Rumen metabolites in Small Tail Han lambs fed Zanthoxylum bungeanum essential oil at 5 mL/kg versus a basal diet

Male Small Tail Han lambs, about three months old at the start, were fed either a basal diet or the same diet with essential oil of Zanthoxylum bungeanum (Sichuan pepper) at 5 mL/kg for 52 days. Mixed solid and liquid rumen contents were then collected at slaughter and profiled by hydrophilic-interaction LC-MS. Plant essential oils are studied as feed additives that might replace antibiotics by shifting the rumen microbial community and fermentation.

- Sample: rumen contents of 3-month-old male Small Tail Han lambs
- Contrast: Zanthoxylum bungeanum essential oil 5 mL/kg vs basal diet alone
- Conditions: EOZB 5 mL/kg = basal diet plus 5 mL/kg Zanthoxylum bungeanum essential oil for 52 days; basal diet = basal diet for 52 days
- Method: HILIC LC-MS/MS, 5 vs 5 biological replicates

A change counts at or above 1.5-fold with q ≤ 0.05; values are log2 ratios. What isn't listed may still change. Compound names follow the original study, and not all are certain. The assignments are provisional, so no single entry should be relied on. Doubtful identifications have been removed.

Of 158 compounds tested, 1 was higher and none lower in “EOZB 5 mL/kg” than in “basal diet”.

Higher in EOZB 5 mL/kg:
{"Molecule": "Hydroxy-alpha-sanshool", "Log2 ratio": "+6.6", "Same direction in": "5/5"}

Hydroxy-alpha-sanshool is the alkylamide behind the tingling, numbing taste of Sichuan pepper. Here it is essentially a marker of the additive itself reaching the rumen, not a product of host or microbial metabolism.